1-Ribosylimidazoleacetic acid

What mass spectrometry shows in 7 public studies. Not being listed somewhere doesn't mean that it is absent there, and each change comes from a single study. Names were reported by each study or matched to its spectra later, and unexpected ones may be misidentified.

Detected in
- blood plasma (Homo sapiens): 3 studies
- feces (Homo sapiens): 1 study
- epididymal white adipose tissue (Mus musculus): 1 study
- liver (Mus musculus): 1 study
- blood serum (Mus musculus): 1 study
- visceral white adipose tissue (Mus musculus): 1 study
- blood serum (Rattus norvegicus): 1 study

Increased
- lenses of wild-type C57BL/6J mice; postnatal day 3 vs embryonic day 18: 2.7× (n=4)

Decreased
- lenses of wild-type C57BL/6J mice; postnatal day 9 vs postnatal day 6: 2× (n=4)
- liver of adult male C57BL/6J mice; high-fat diet vs standard diet, wild type: 1.9× (n=5)
- liver of adult male C57BL/6J mice; high-fat diet vs standard diet, NQO1 transgenic: 2.2× (n=5)